# Eicosanoids and related lipid mediators in bronchoalveolar lavage fluid of mock-infected C57BL/6 mice

Bronchoalveolar lavage fluid was collected from C57BL/6 mice 18 days after intranasal mock inoculation with PBS, the uninfected control in a study of influenza infection. Lipid mediators were measured by targeted LC-MS/MS with deuterated internal standards. The panel covers free polyunsaturated fatty acids and their oxidation products from cyclooxygenase, lipoxygenase and cytochrome P450 pathways.

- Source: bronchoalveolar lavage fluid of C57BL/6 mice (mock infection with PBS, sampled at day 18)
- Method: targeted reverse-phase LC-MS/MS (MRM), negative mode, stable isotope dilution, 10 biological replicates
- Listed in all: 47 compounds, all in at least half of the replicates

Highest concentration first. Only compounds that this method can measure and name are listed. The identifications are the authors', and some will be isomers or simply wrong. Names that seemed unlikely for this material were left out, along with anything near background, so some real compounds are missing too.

| rank | name | found in |
| --- | --- | --- |
| 1 | Arachidonic acid | 10/10 |
| 2 | Adrenic acid | 10/10 |
| 3 | 15-keto-PGF2alpha | 10/10 |
| 4 | 9,10-DiHOME | 10/10 |
| 5 | 12,13-DiHOME | 10/10 |
| 6 | 12-HETE | 10/10 |
| 7 | 9-HODE | 10/10 |
| 8 | 12,13-EpOME | 10/10 |
| 9 | 6-keto-Prostaglandin F1alpha | 10/10 |
| 10 | 11-HETE | 10/10 |
| 11 | 13-HODE | 9/10 |
| 12 | 13,14-Dihydro-15-keto-PGD2 | 10/10 |
| 13 | 9,10-EpOME | 10/10 |
| 14 | 14-HDoHE | 10/10 |
| 15 | Prostaglandin E2 | 10/10 |
| 16 | 17-HDoHE | 9/10 |
| 17 | 13,14-Dihydro-15-keto-PGE2 | 10/10 |
| 18 | 15-HETE | 10/10 |
| 19 | 13-OxoODE | 10/10 |
| 20 | 5-HETE | 10/10 |
| 21 | Prostaglandin F2alpha | 10/10 |
| 22 | 19,20-DiHDPA | 9/10 |
| 23 | PGD2 | 10/10 |
| 24 | 14,15-EET | 10/10 |
| 25 | 6,15-Diketo-13,14-dihydro-PGF1a | 10/10 |
| 26 | LTB4 | 10/10 |
| 27 | 5,6-EET | 9/10 |
| 28 | HXB3 | 9/10 |
| 29 | 16-HDoHE | 10/10 |
| 30 | 12-HEPE | 8/10 |
| 31 | Prostaglandin B2 | 10/10 |
| 32 | 9-HOTrE | 9/10 |
| 33 | Prostaglandin A2 | 10/10 |
| 34 | 14,15-DiHETrE | 10/10 |
| 35 | 8-HETE | 9/10 |
| 36 | 8-HDoHE | 8/10 |
| 37 | LTE4 | 7/10 |
| 38 | 13-HOTrE | 8/10 |
| 39 | 13-HDoHE | 7/10 |
| 40 | 15-HETrE | 10/10 |
| 41 | 4-HDoHE | 10/10 |
| 42 | 20-HDoHE | 7/10 |
| 43 | 15-HEPE | 9/10 |
| 44 | 11,12-DiHETrE | 10/10 |
| 45 | 15-Keto-prostaglandin E2 | 6/10 |
| 46 | tetranor-12R-HETE | 10/10 |
| 47 | 10-HDoHE | 5/10 |

The free fatty acids arachidonic acid and adrenic acid rank well above every oxygenated product. Among the oxylipins, linoleic acid-derived diols and epoxides (9,10- and 12,13-DiHOME, 12,13-EpOME) sit near the top alongside 15-keto-PGF2alpha and 12-HETE.